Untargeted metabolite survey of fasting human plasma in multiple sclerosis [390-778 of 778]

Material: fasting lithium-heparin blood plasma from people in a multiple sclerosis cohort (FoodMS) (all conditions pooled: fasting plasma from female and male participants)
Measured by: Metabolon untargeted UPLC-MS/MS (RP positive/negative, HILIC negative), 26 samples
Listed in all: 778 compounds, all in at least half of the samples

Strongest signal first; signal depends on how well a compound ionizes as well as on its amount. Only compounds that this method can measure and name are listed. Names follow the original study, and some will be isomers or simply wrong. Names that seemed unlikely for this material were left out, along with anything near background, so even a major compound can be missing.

Glycodeoxycholic acid 3-sulfate
Cholesterol sulfate
Guaiacol sulfate
Asparagine
1-Pyrroline-5-carboxylic acid
4-Acetamidobutanoic acid
N-Formylmethionine
Paraxanthine
1,7-Dimethyluric acid
Palmitoleamide (tentative)
7-Methylxanthine
21-Hydroxypregnenolone disulfate
CAR 26:0 (tentative)
2-Oxooctanoic acid
Decadienedioic acid (tentative)
gamma-Glu-Val
12,13-DiHOME
N5-Acetylornithine
3beta-Hydroxy-5-cholestenoic acid
O-Sulfotyrosine
Xanthine
4-Allylphenol sulfate
Allantoin
Glycodeoxycholic acid
N-Acetylputrescine
Methionine sulfone
N-Acetylaspartic acid
1-Methyl-4-imidazoleacetic acid
4-Pyridoxic acid
gamma-Glu-His
2-Hydroxydecanoic acid
Fumaric acid
5-Hydroxylysine
Cer 18:1;O2/18:0 (tentative)
DG 18:0_20:4 (tentative)
Tartronic acid
Heptanoic acid
3-Hydroxyisovaleric acid
5-Methyluridine
Glycerol 3-phosphate
16-Hydroxyhexadecanoic acid
3-Hydroxypyridine sulfate
2-Aminoheptanoic acid
2-Oxoglutaramic acid (tentative)
PC 16:1_18:3 (tentative)
6-Hydroxyindole sulfate
3-Hydroxydecanoic acid
S1P
Phosphoethanolamine
SM 33:2;O2 (tentative)
Cinnamoylglycine
Phenyllactic acid
LPE 18:0 (tentative)
Nicotinamide
Heme
CAR 24:0 (tentative)
Cortisol
3-Methylglutarylcarnitine
1-Ribosylimidazoleacetic acid (tentative)
Pregnenolone sulfate
Isoursodeoxycholic acid
Hydroxytrimethyllysine (tentative)
2-Aminophenol sulfate
Octadecadienedioic acid (tentative)
gamma-Glu-Met
Ascorbic acid 2-sulfate
Hydroxyasparagine (tentative)
MG 20:4
5alpha-Pregnane-3beta,20alpha-diol monosulfate
Erythritol
2-Hydroxyisocaproic acid
Arabitol or Xylitol
Glycochenodeoxycholic acid 3-sulfate
gamma-Glu-Phe
Eicosanedioic acid
3-Hydroxy-3-methylglutaric acid
2,3-Dihydroxyisovaleric acid
2-Keto-3-deoxygluconic acid
4-Ethylphenyl sulfate
Perfluorooctanesulfonic acid
3-Hydroxybutyrylglycine (tentative)
3-Hydroxydodecanoic acid
gamma-Glu-Cit (tentative)
MG 16:1 (tentative)
Cholest-4-en-3-one
Androsterone glucuronide
CAR 20:4
2'-O-Methylcytidine
3-Hydroxy-2-ethylpropionic acid
2-Oxoarginine (tentative)
SM 38:3;O2 (tentative)
Lithocholic acid sulfate
3-Hydroxyisovalerylcarnitine
PE 18:1_22:6 (tentative)
Succinylcarnitine
S-Methylcysteine
3-Hydroxyoctanoic acid
Glycocholic acid
3-Methoxytyrosine
Ascorbic acid 3-sulfate (tentative)
Quinolinic acid
Glycochenodeoxycholic acid glucuronide
N2-Acetyl-N6,N6-dimethyllysine
DG 16:1_20:4 (tentative)
HexCer 18:1;O2/24:1;OH (tentative)
MG 20:3
Deoxycholic acid 12-sulfate (tentative)
Pentonic acid (tentative)
Hexadecanedioic acid
Suberic acid
FA 10:1
Butyric acid or Isobutyric acid
Tridecenedioic acid (tentative)
Tiglylcarnitine
CAR 18:1;DC (tentative)
Cer 40:2;O2 (tentative)
CAR 26:1 (tentative)
3-Hydroxyhippuric acid
FA 22:3 (tentative)
4-Allylpyrocatechol sulfate
Salicylic acid
3-Hydroxyhexanoic acid
Pregnanediol 3-O-glucuronide
Tetradecanedioic acid
Kynurenine
FA 22:2
5'-Methylthioadenosine
DG 18:2_18:3 (tentative)
N-Methylhydroxyproline (tentative)
Dimethyl sulfone
3-Amino-2-piperidone
4-Hydroxyphenylpyruvic acid
Alliin
6-Bromotryptophan
2-Hydroxy-3-methylpentanoic acid
Maltose
FA 20:1;DC (tentative)
Galactosylhydroxylysine
S-Allylcysteine
4-Guanidinobutanoic acid
Kynurenic acid
Dodecanedioic acid
3-Hydroxyadipic acid
2-Hydroxyoctanoic acid
3-Methylcatechol sulfate
4-Ethylcatechol sulfate
PI 18:0_18:1 (tentative)
Glycoursodeoxycholic acid
N-Acetylmethionine
LPC 24:0
FA 16:1;DC (tentative)
CAR 20:3 (tentative)
CAR 18:0;DC (tentative)
4-Hydroxyphenylacetoylcarnitine
Palmitoylethanolamide
Orotic acid
3-Ureidopropionic acid
3-Methoxycatechol sulfate
CAR 18:3 (tentative)
5alpha-Pregnane-3beta,20beta-diol monosulfate
2-Hydroxynervonic acid (tentative)
Oleoyl ethanolamide
2-Methylcitric acid or Homocitric acid
gamma-Glu-Ile (tentative)
DG 16:0_22:6 (tentative)
PI 16:0_20:4 (tentative)
Cer 18:2;O2/16:0 (tentative)
Undecanedioic acid
gamma-Glutamyl-2-aminobutyric acid
Glutaric acid
HexCer 18:1;O2/23:1 or HexCer 17:1;O2/24:1 (tentative)
DG 16:1_18:2 (tentative)
Thyroxine
1,2,3-Benzenetriol sulfate
Methyl glucopyranoside
CAR 6:0;DC
Etiocholanolone glucuronide
gamma-CEHC
4-Hydroxyhippuric acid
LacCer 18:1;O2/22:0 (tentative)
N2-Acetyl-N6-methyllysine
2-Hydroxyglutaric acid
2-Hydroxyphenylacetic acid
Glycoursodeoxycholic acid sulfate
Formiminoglutamic acid
PS 18:0_18:1
2-Oxobutanoic acid
Taurochenodeoxycholic acid
CAR 20:1 (tentative)
Cysteinesulfinic acid
5alpha-Pregnane-diol disulfate
Deoxycholic acid glucuronide
N6-Acetyllysine
5alpha-Androstane-3alpha,17beta-diol monosulfate
3-(3-Hydroxyphenyl)propanoic acid
Tetrahydrocortisol glucuronide
Ethyl alpha-glucopyranoside
Cer 18:0;O2/16:0
Cortisone
Metabolonic lactone sulfate
Ectoine
Malonic acid
1-Methylhistidine
N2,N2-Dimethylguanosine
5-Acetylamino-6-formylamino-3-methyluracil
5alpha-Androstane-3beta,17alpha-diol disulfate
4-Vinylcatechol sulfate
p-Cresol glucuronide (tentative)
Gentisic acid
Oxindolylalanine
CAR 8:0;DC
11beta-Hydroxyandrosterone 3-glucuronide
2-Hydroxy-4-(methylthio)butanoic acid
1-Methylinosine
Ursodeoxycholic acid
Docosanedioic acid
gamma-Glu-Glu
1-Methyl-5-imidazolelactic acid
CAR 17:0 (tentative)
MG 14:0
1-Methyluric acid
Adipic acid
Phenylacetylcarnitine
HexCer 18:1;O2/18:0
Guanosine
Cer 32:1;O2 (tentative)
C-Glycosyltryptophan
Picolinic acid
Taurodeoxycholic acid 3-sulfate
Sphingadienine
Cholic acid
Imidazoleacetic acid
2-Aminoadipic acid
Dihydroorotic acid
Taurodeoxycholic acid
Orotidine
CAR 6:0;OH
Tetradecadienedioic acid (tentative)
S-(2-Carboxyethyl)cysteine
CAR 22:6 (tentative)
N-Acetyl-beta-alanine
cis-3,4-Methyleneheptanoic acid
CAR 9:0
Tartaric acid
Pristanic acid
MG 22:6
S-Sulfocysteine
2-Aminooctanoic acid
Imidazolepropionic acid
N-Acetylglutamic acid
Dopamine 3-O-sulfate
3-Methylcytidine
Methylsuccinoylcarnitine
Methylsuccinic acid
2-Hydroxydecanedioic acid
gamma-Glu-Ala
Cer 18:2;O2/18:0 (tentative)
Cortolone glucuronide
Phenylpyruvic acid
Taurochenodeoxycholic acid 3-sulfate
Oxindole
N-Acetylproline
N6-Carboxymethyllysine
N-Acetylvaline
MG 18:3
Citraconic acid or Glutaconic acid
4-Methoxyphenol sulfate
Dihydrocaffeic acid sulfate
2-Naphthol sulfate
N-Methylpipecolic acid
N-Acetylaspartylglutamic acid
CAR 18:1;OH
Spermidine
Perfluorooctanoic acid
S-Methylmethionine
Citramalic acid
gamma-Glu-Tyr
N-Oleoyl serine
Vanillylmandelic acid
Carboxyethyl-GABA
N-Acetyl-2-aminoadipic acid
2-Hydroxybehenic acid
Cytidine
Dihydrothymine
N-Acetylphenylalanine
gamma-Glu-Trp
Allothreonine
4-Oxoretinoic acid
N-Carbamoylalanine
Pimeloylcarnitine or 3-Methyladipoylcarnitine
17alpha-Hydroxypregnanolone glucuronide
N-Acetylcarnosine
Tetrahydrocortisone glucuronide
Guanidinosuccinic acid
Serotonin
N-Palmitoyl serine
Acisoga
Leu-Gly
Salicyluric acid
Lanthionine
Homocitrulline
2'-O-Methyluridine
N-Palmitoylglycine
PE 18:2_20:4 (tentative)
5alpha-Androstane-3beta,17beta-diol monosulfate
Cystathionine
Hyocholic acid
Anthranilic acid
N-Methyltaurine
N-Acetyltryptophan
3-Methyladipic acid
N-Lactoyl-phenylalanine
Hexanoylglutamine
3-Indoleglyoxylic acid
Sphingosine
N6-Carbamoylthreonyladenosine
2-Acetamidophenol sulfate
Taurocholic acid
beta-Citrylglutamic acid
N-Acetyl-1-methylhistidine (tentative)
4-Hydroxyglutamic acid
N-Acetylglucosaminylasparagine
Pantoic acid
Pyrraline
Androstanediol monosulfate
AMP
Indoleacetylcarnitine (tentative)
Picolinoylglycine
Lactose
Ribitol
Uracil
Hydantoin-5-propionic acid
N2,N5-Diacetylornithine
N-Formylanthranilic acid
o-Cresol sulfate
3,7-Dimethyluric acid
FA 12:1;DC (tentative)
2-Hydroxyeicosanoic acid (tentative)
11beta-Hydroxyetiocholanolone glucuronide (tentative)
1,3,7-Trimethyluric acid
6-Oxopiperidine-2-carboxylic acid
4-Methylguaiacol sulfate
cis-Urocanic acid
3-Hydroxydodecanedioic acid (tentative)
N-Acetylglutamine
LPG 18:2 (tentative)
2-Hydroxycaproic acid
N-Stearoylserine (tentative)
5-Hydroxyindole sulfate
Hydroquinone sulfate
N-Acetyltyrosine
Pregnanolone sulfate or Allopregnanolone sulfate
Sphinganine 1-phosphate
4-Hydroxyphenylacetylglutamine
Glycohyocholic acid
N-Lactoylvaline
3-(3-Amino-3-carboxypropyl)uridine (tentative)
Eugenol sulfate
Homovanillic acid
Methyl 4-hydroxybenzoate sulfate
3-Ethylcatechol sulfate
Succinoyltaurine
Phenylacetic acid
Propionylglycine
Linoleoyl ethanolamide
N-Acetylleucine
Vanillactic acid
Indole-3-carboxylic acid
Enterolactone sulfate
N-Acetyltaurine
Tyramine O-sulfate
17alpha-Hydroxypregnenolone 3-sulfate
4-Acetylphenol sulfate
N-Lactoylleucine
Estrone sulfate
3beta-Hydroxy-5-cholenoic acid
Val-Gly
cis-3,4-Methyleneheptanoylglycine
Umbelliferone sulfate
8-Methoxykynurenic acid
N2-Acetyllysine
N-Acetylhistidine
3-(3-Hydroxyphenyl)propionic acid sulfate
11-Ketoetiocholanolone glucuronide
alpha-CMBHC glucuronide
N6-Methyladenosine
N-Acetylkynurenine
Dopamine 4-sulfate
4-Hydroxy-2-oxoglutaric acid